Fatty acid composition of wild-type Candida auris grown on glucose agar

Wild-type Candida auris, an emerging multidrug-resistant fungal pathogen, was grown for several days on YPD agar, a rich medium with glucose as the carbon source. Cells were extracted and the fatty acids were methylated with boron trifluoride-methanol for targeted GC-MS/MS. This derivatization also converts lipid-bound acyl chains to methyl esters, so the values reflect total fatty acids rather than free acids alone.

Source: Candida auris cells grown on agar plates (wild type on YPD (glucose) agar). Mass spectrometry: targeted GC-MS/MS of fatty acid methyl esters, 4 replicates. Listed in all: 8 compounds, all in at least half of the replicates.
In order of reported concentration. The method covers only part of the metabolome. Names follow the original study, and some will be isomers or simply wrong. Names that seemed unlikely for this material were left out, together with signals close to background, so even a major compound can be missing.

1. Palmitic acid
2. Stearic acid
3. Oleic acid
4. Linoleic acid
5. Palmitoleic acid
6. Lignoceric acid
7. Myristic acid
8. Lauric acid

The saturated acids palmitic and stearic lead the list, followed by the monounsaturated oleic acid and the polyunsaturated linoleic acid. The very-long-chain lignoceric acid, typical of fungal sphingolipids, is also measured.